# Lipid changes in human OVCAR-8 ovarian carcinoma cells after CRISPR editing of MBOAT7

MBOAT7, also called LPIAT1, is the acyltransferase that attaches arachidonic acid and other polyunsaturated fatty acids to lysophosphatidylinositol during membrane remodeling. OVCAR-8 ovarian carcinoma cells carrying an empty vector were edited in bulk with an MBOAT7 guide RNA and compared with empty-vector cells given a non-targeting guide. The study examines how this pathway shapes susceptibility to ferroptosis.

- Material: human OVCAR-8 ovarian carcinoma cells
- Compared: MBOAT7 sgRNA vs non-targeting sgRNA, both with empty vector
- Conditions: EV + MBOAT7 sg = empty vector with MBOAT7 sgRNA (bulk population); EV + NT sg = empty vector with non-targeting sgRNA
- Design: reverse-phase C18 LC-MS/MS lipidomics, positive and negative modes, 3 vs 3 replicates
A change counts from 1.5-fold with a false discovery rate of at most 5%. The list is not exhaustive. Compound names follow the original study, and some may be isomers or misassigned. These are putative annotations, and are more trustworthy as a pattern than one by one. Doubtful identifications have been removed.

Of 164 compounds compared, 6 were higher and 5 lower in “EV + MBOAT7 sg” than in “EV + NT sg”.

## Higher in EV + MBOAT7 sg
molecule,fold_change,replicates_agreeing
TG 18:0_18:1_20:1,2x,3/3
TG 16:0_18:0_18:1,1.9x,3/3
CE 18:1,1.7x,3/3
TG 14:0_16:0_18:0,1.6x,3/3
TG 14:0_16:0_18:1,1.6x,3/3
TG 16:0_16:1_18:0,1.6x,3/3

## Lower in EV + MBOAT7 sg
metabolite,fold_change,replicates_agreeing
PI 18:0_20:3,4.3x,3/3
PI 18:0_22:5,3.7x,3/3
DG 18:0_20:4,3.2x,3/3
PI 18:1_20:4,2.9x,3/3
PE 18:0_20:3,2.2x,3/3

The decreases concentrate in polyunsaturated phosphatidylinositols (PI 18:0_20:3, PI 18:0_22:5, PI 18:1_20:4), the expected products of MBOAT7. DG 18:0_20:4 and PE 18:0_20:3 also fall. The increases are in triglycerides with saturated or monounsaturated chains and in CE 18:1.